## Positive-ion lipid profile of human whole blood collected on volumetric absorptive microsampling tips

Venous blood from fasting healthy adult volunteers was absorbed onto Mitra volumetric absorptive microsampling (VAMS) tips holding a fixed 20 µL, dried and frozen before single-step methanol/MTBE extraction. Extracts were analysed by reversed-phase LC-QTOF mass spectrometry in positive ion mode, which favours choline-containing phospholipids, sphingomyelins, glycerolipids, cholesteryl esters and acylcarnitines. Lipids were annotated against a targeted database built from a human plasma reference material.

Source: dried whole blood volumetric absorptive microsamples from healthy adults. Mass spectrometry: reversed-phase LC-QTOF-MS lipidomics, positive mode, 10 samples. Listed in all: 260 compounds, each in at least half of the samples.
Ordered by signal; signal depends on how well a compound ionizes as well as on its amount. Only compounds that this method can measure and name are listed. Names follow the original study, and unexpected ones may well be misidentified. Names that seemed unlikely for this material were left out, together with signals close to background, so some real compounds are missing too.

| rank | molecule |
| --- | --- |
| 1 | PC 16:0_18:2 |
| 2 | PC 16:0_18:1 |
| 3 | PC 18:1_18:1 |
| 4 | SM 18:1;O2/16:0 |
| 5 | PC 16:0_20:4 |
| 6 | SM 18:1;O2/24:1 |
| 7 | SM 18:1;O2/24:0 |
| 8 | PC 18:0_18:1 |
| 9 | LPC 16:0 |
| 10 | TG 16:0_18:1_18:2 |
| 11 | PC 18:1_18:2 |
| 12 | TG 16:0_18:1_18:1 |
| 13 | PC 18:0_20:4 |
| 14 | SM 18:1;O2/22:0 |
| 15 | PC 16:0_22:6 |
| 16 | SM 42:3;O2 |
| 17 | PC 16:0_16:0 |
| 18 | PC 16:0_20:3 |
| 19 | LPC 18:0 |
| 20 | LPC 18:2 |
| 21 | TG 16:0_18:2_18:2 |
| 22 | SM 18:1;O2/18:0 |
| 23 | PC 18:2_18:2 |
| 24 | TG 18:1_18:1_18:1 |
| 25 | SM 18:2;O2/22:0 |
| 26 | TG 54:4 |
| 27 | LPC 18:1 |
| 28 | CE 18:2 |
| 29 | TG 50:2 |
| 30 | PC 38:5 |
| 31 | SM 18:1;O2/23:0 |
| 32 | PC 16:0_18:0 |
| 33 | TG 54:5 |
| 34 | SM 18:2;O2/16:0 |
| 35 | SM 16:1;O2/22:0 or SM 18:1;O2/20:0 |
| 36 | PC 18:0_22:6 |
| 37 | PC O-38:5 or PC P-38:4 |
| 38 | PC O-16:0_20:4 |
| 39 | SM 18:1;O2/14:0 |
| 40 | PC O-18:1/20:4 or PC P-18:0/20:4 |
| 41 | PC 16:0_16:1 |
| 42 | SM 18:0;O2/16:0 |
| 43 | SM 18:1;O2/18:1 |
| 44 | TG 50:3 |
| 45 | PC O-16:1/18:2 or PC P-16:0/18:2 |
| 46 | PC 14:0_16:0 |
| 47 | CAR 18:1 |
| 48 | PC O-34:2 or PC P-34:1 |
| 49 | PC O-36:5 or PC P-36:4 |
| 50 | PC O-16:1/20:4 or PC P-16:0/20:4 |
| 51 | PC O-34:1 or PC P-34:0 |
| 52 | CE 20:4 |
| 53 | PC 36:4 |
| 54 | SM 18:1;O2/15:0 |
| 55 | SM 18:1;O2/22:1 |
| 56 | PC 16:0_22:5 |
| 57 | SM 18:2;O2/23:0 |
| 58 | CAR 16:0 |
| 59 | PC 16:0_20:5 |
| 60 | TG 54:2 |
| 61 | SM 19:1;O2/22:1 |
| 62 | CE 18:1 |
| 63 | LPC 20:4 |
| 64 | PE O-18:1/20:4 or PE P-18:0/20:4 |
| 65 | TG 52:5 |
| 66 | SM 39:1;O2 |
| 67 | PC O-38:4 or PC P-38:3 |
| 68 | SM 18:1;O2/26:1 |
| 69 | PC 38:4 |
| 70 | PC 18:2_20:4 |
| 71 | PC 18:1_20:1 |
| 72 | SM 18:1;O2/17:0 |
| 73 | PC O-18:0/20:4 |
| 74 | TG 56:7 |
| 75 | TG 56:6 |
| 76 | TG 52:1 |
| 77 | PC O-16:1/18:1 or PC P-16:0/18:1 |
| 78 | SM 18:0;O2/24:1 |
| 79 | PC 16:1_18:2 |
| 80 | TG 48:1 |
| 81 | SM 18:2;O2/25:0 |
| 82 | PC 40:5 |
| 83 | CAR 2:0 |
| 84 | PC O-34:0 |
| 85 | TG 54:6 |
| 86 | PE 16:0_20:4 |
| 87 | TG 48:2 |
| 88 | PC 14:0_18:2 |
| 89 | PC 18:1_20:3 |
| 90 | PE O-16:1/20:4 or PE P-16:0/20:4 |
| 91 | SM 18:1;O2/26:0 |
| 92 | DG 36:3 |
| 93 | PC 16:0_18:3 |
| 94 | PE O-18:2/20:4 or PE P-18:1/20:4 |
| 95 | PE 18:0_18:1 |
| 96 | PC O-32:1 or PC P-32:0 |
| 97 | TG 50:4 |
| 98 | PC O-18:0_18:2 |
| 99 | PC 34:3 |
| 100 | PC O-36:1 or PC P-36:0 |
| 101 | PE O-16:1_18:2 or PE P-16:0_18:2 |
| 102 | TG 56:5 |
| 103 | TG 56:8 |
| 104 | TG 51:2 |
| 105 | PE 18:1_20:4 |
| 106 | PE 18:1_18:2 |
| 107 | PE 16:0_18:2 |
| 108 | PC 18:1_22:6 |
| 109 | PC O-36:2 or PC P-36:1 |
| 110 | PC O-16:1_22:5 or PC P-16:0_22:5 |
| 111 | PC O-38:6 or PC P-38:5 |
| 112 | PC 18:0_20:1 |
| 113 | PC O-36:3 or PC P-36:2 |
| 114 | PC 18:0_18:3 |
| 115 | TG 53:3 |
| 116 | PE O-20:1/20:4 or PE P-20:0/20:4 |
| 117 | SM 18:0;O2/22:0 |
| 118 | PC 31:0 |
| 119 | PE O-18:1/18:1 or PE P-18:0/18:1 |
| 120 | PC 38:7 |
| 121 | DG 34:2 |
| 122 | PC 18:0_18:0 |
| 123 | TG 53:2 |
| 124 | TG 54:7 |
| 125 | LPC 17:0 |
| 126 | PC 18:0_22:4 |
| 127 | CE 18:3 |
| 128 | TG 51:3 |
| 129 | PC O-18:1/18:2 or PC P-18:0/18:2 |
| 130 | PC 37:3 |
| 131 | LPC 20:3 |
| 132 | LPC 16:1 |
| 133 | PC O-18:1/22:6 or PC P-18:0/22:6 |
| 134 | PE O-18:1/22:6 or PE P-18:0/22:6 |
| 135 | TG 48:3 |
| 136 | PC O-40:6 or PC P-40:5 |
| 137 | PC O-40:5 or PC P-40:4 |
| 138 | PC O-20:0_20:4 |
| 139 | PC O-20:1_20:4 or PC P-20:0_20:4 |
| 140 | LPC O-16:0 |
| 141 | LPC 22:6 |
| 142 | PE 16:0_22:6 |
| 143 | TG 53:4 |
| 144 | LPE 20:4 |
| 145 | PE O-38:5 or PE P-38:4 |
| 146 | PC O-37:5 or PC P-37:4 |
| 147 | PE O-18:1/22:5 or PE P-18:0/22:5 |
| 148 | PC O-40:8 or PC P-40:7 |
| 149 | PC 39:6 |
| 150 | PC 38:6 |
| 151 | PC 20:0_20:2 |
| 152 | TG 48:5 |
| 153 | CE 20:5 |
| 154 | PE O-16:1/22:6 or PE P-16:0/22:6 |
| 155 | TG 58:9 |
| 156 | PC 16:1_20:4 |
| 157 | SM 19:1;O2/18:0 |
| 158 | HexCer 18:1;O2/22:0 |
| 159 | TG 58:8 |
| 160 | TG 48:4 |
| 161 | TG 52:6 |
| 162 | TG 54:8 |
| 163 | PC 18:2_19:0 |
| 164 | PC 20:4_20:4 |
| 165 | TG 56:3 |
| 166 | CAR 10:0 |
| 167 | LPC O-16:1 or LPC P-16:0 |
| 168 | HexCer 18:1;O2/23:0 |
| 169 | LPC 14:0 |
| 170 | HexCer 18:1;O2/24:0 |
| 171 | PC O-18:0_20:3 |
| 172 | PC 20:3_20:4 |
| 173 | PC 40:7 |
| 174 | HexCer 18:1;O2/16:0 |
| 175 | TG 56:4 |
| 176 | LPC 15:0 |
| 177 | LPC O-18:0 |
| 178 | PC 18:1_22:5 |
| 179 | LPE 16:0 |
| 180 | SM 18:1;O2/25:0 |
| 181 | LPE 18:1 |
| 182 | PC 40:3 |
| 183 | PC O-37:4 or PC P-37:3 |
| 184 | PC 40:4 |
| 185 | PE O-18:0_20:4 |
| 186 | TG 51:1 |
| 187 | PC 14:0_20:4 |
| 188 | SM 18:2;O2/14:0 |
| 189 | PC 35:3 |
| 190 | PC 38:3 |
| 191 | CAR 10:1 |
| 192 | PE O-36:4 or PE P-36:3 |
| 193 | PC 18:1_19:0 |
| 194 | PC 18:2_18:3 |
| 195 | LPE 18:0 |
| 196 | SM 18:0;O2/20:0 |
| 197 | TG 56:9 |
| 198 | SM 18:0;O2/14:0 |
| 199 | PC 40:6 |
| 200 | DG 38:4 |
| 201 | TG 58:6 |
| 202 | LPC 20:1 |
| 203 | CAR 16:1 |
| 204 | PC O-40:7 or PC P-40:6 |
| 205 | CAR 8:0 |
| 206 | PC 16:1_22:6 |
| 207 | CAR 14:1 |
| 208 | CE 22:6 |
| 209 | PE O-38:6 or PE P-38:5 |
| 210 | PE 18:0_22:4 |
| 211 | DG 34:1 |
| 212 | LPC 20:0 |
| 213 | PC 37:2 |
| 214 | LPE O-18:1 or LPE P-18:0 |
| 215 | LPE 18:2 |
| 216 | SM 40:1;O2 |
| 217 | LPE 22:6 |
| 218 | LPC 20:2 |
| 219 | PE O-18:1_20:3 or PE P-18:0_20:3 |
| 220 | SM 18:1;O2/12:0 |
| 221 | PC 37:6 |
| 222 | PC 18:2_20:5 |
| 223 | LPC 22:5 |
| 224 | SM 18:2;O2/18:1 |
| 225 | LPC 20:5 |
| 226 | TG 58:7 |
| 227 | LPC 18:3 |
| 228 | CAR 12:1 |
| 229 | TG 46:3 |
| 230 | PC 39:5 |
| 231 | CAR 12:0 |
| 232 | PC 14:0_16:1 |
| 233 | PC 42:8 |
| 234 | PC O-42:7 or PC P-42:6 |
| 235 | PC 14:0_22:6 |
| 236 | LPE O-16:1 or LPE P-16:0 |
| 237 | TG 44:3 |
| 238 | TG 55:3 |
| 239 | PE O-42:6 or PE P-42:5 |
| 240 | PC 39:4 |
| 241 | CE 16:1 |
| 242 | PE O-16:1/20:5 or PE P-16:0/20:5 |
| 243 | LPC 22:4 |
| 244 | TG 53:1 |
| 245 | PE O-18:2/18:2 or PE P-18:1/18:2 |
| 246 | PC 42:10 |
| 247 | CAR 14:2 |
| 248 | CAR 8:1 |
| 249 | LPE O-18:2 or LPE P-18:1 |
| 250 | LPE 22:5 |
| 251 | PC 42:5 |
| 252 | DG 32:1 |
| 253 | DG 36:4 |
| 254 | LPC 24:0 |
| 255 | PE 16:0_20:5 |
| 256 | CAR 11:0 |
| 257 | CAR 4:0 |
| 258 | CE 22:4 |
| 259 | CAR 9:0 |
| 260 | CAR 6:0 |

Phosphatidylcholines such as PC 16:0_18:2 and PC 16:0_18:1 lead the list, with sphingomyelin SM 18:1;O2/16:0 and the very-long-chain SM 24:1 and 24:0 species close behind. Triacylglycerols, cholesteryl esters, plasmalogen-type ether phospholipids and a series of acylcarnitines are also detected. Because whole blood includes red and white cells as well as plasma, membrane lipids of blood cells contribute alongside circulating lipoproteins.